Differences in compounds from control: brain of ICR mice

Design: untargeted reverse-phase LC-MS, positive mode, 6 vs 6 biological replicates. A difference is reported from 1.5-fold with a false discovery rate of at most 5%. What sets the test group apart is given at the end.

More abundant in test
CAR 4:0: 4.8x, 6/6 agree; Glycerophosphocholine: 1.9x, 5/6 agree; N-Acetylaspartylglutamic acid: 1.8x, 6/6 agree; AMP: 1.8x, 6/6 agree.

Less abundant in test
Methionine: 3.1x, 6/6 agree; Tyrosine: 2.4x, 6/6 agree; 1-Methylhistamine: 2.3x, 6/6 agree; Guanosine: 2.3x, 6/6 agree; Methionine sulfoxide: 2.1x, 6/6 agree; Arginine: 1.8x, 6/6 agree; Xanthine: 1.7x, 6/6 agree; GABA: 1.7x, 6/6 agree; Glutamic acid: 1.7x, 6/6 agree; Proline: 1.5x, 6/6 agree.

The comparison: Coxsackievirus A6 infection (5 dpi) vs uninfected. Coxsackievirus A6 is an enterovirus that causes hand, foot and mouth disease and can cause neurological disease. ICR mouse brains collected 5 days after infection were compared with uninfected brains. The comparison used untargeted positive-mode LC-MS.

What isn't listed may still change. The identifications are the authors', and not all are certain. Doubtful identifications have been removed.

Several amino acids are lower in infected brain, including methionine, tyrosine, arginine, glutamate, proline and GABA. Butyrylcarnitine (CAR 4:0), glycerophosphocholine, NAAG and AMP are higher. Brains 3 days after infection already show much of this shift.